## Hindgut metabolites of honey bees colonized with a core community lacking Bombilactobacillus

Gnotobiotic worker bees received either the full defined core gut community or the same community without its Bombilactobacillus (Firm-4) strains. Bombilactobacillus is a lactic acid bacterium of the bee hindgut. Hindguts were sampled after a week and analysed by gas chromatography–mass spectrometry.

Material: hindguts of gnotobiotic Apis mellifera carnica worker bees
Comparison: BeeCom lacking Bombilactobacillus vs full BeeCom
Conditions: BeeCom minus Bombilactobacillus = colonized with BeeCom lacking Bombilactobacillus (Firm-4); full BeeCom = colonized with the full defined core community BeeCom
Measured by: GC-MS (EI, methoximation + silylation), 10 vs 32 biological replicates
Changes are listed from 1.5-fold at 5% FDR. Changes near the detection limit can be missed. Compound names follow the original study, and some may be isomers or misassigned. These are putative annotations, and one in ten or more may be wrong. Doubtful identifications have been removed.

Of 78 compounds tested, 1 was higher and 2 lower in “BeeCom minus Bombilactobacillus” than in “full BeeCom”.

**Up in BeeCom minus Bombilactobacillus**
myo-Inositol  3.6-fold, 10/10 agree

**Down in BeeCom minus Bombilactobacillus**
Cadaverine  2.6-fold, 10/10 agree
Anthranilic acid  2-fold, 9/10 agree

Three metabolites pass the test: myo-inositol is higher, and cadaverine and anthranilic acid are lower, without this genus.